**CL 18:2_18:2_18:2_18:3**

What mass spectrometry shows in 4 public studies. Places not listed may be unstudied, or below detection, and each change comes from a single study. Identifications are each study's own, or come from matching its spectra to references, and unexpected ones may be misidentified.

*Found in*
heart (Mus musculus)  2 studies
cultured cells (Candida albicans)  1 study

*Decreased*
high-MUFA diet vs low-fat diet, both at room temperature, in interscapular brown adipose tissue of mice: 1.6-fold (n=5)
high-MUFA diet vs low-fat diet, both under cold exposure with calorie restriction, in interscapular brown adipose tissue of mice: 1.6-fold (n=5)